Lipidome of late Anopheles gambiae embryos from mothers depleted of triglyceride lipase AgTL2

Female Anopheles gambiae mosquitoes were injected with double-stranded RNA against the triglyceride lipase AgTL2, or against GFP as a control, and then mated and blood-fed. Their embryos were collected 36–38 hours after laying and their lipids were profiled by LC-MS. AgTL2 helps release stored triglyceride from the mother's fat body so that it can be provisioned to developing eggs. Embryos from AgTL2-silenced mothers develop normally at first but fail to hatch.

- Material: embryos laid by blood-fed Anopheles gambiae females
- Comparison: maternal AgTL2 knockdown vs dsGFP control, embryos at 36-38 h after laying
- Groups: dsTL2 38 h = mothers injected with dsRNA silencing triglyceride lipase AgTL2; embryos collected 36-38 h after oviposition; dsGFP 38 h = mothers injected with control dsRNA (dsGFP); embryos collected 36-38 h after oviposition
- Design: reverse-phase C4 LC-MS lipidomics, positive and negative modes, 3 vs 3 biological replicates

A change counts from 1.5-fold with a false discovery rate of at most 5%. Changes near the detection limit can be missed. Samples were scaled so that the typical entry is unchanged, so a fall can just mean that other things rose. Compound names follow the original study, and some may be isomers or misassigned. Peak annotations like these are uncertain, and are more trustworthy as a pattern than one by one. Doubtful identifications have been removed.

Of 57 compounds tested, 1 was higher and 10 lower in “dsTL2 38 h” than in “dsGFP 38 h”.

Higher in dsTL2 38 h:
LPE 16:1: 4.9×, 3/3 agree.

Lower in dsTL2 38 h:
TG 18:1_18:1_18:2: 11×, 3/3 agree; TG 16:0_16:0_18:1: 7.3×, 3/3 agree; TG 16:1_18:1_18:1: 6.5×, 3/3 agree; TG 16:0_16:1_18:1: 5.6×, 3/3 agree; TG 16:0_16:0_16:1: 5.5×, 3/3 agree; TG 16:0_16:1_16:1: 4.3×, 3/3 agree; TG 16:1_16:1_18:1: 4.2×, 3/3 agree; TG 16:1_16:1_16:1: 3.2×, 3/3 agree; TG 14:0_16:0_16:1: 3.1×, 3/3 agree; TG 14:0_16:1_16:1: 2.5×, 3/3 agree.

All the lower species are triglycerides built from myristic, palmitic, palmitoleic, oleic and linoleic chains, which points to less stored neutral lipid overall rather than loss of one acyl pattern. Lysophosphatidylethanolamine 16:1 rises, in line with the increased LPE levels seen in these embryos. These embryos are headed for developmental failure, so late differences may partly reflect their declining state as well as the maternal lipid deficit.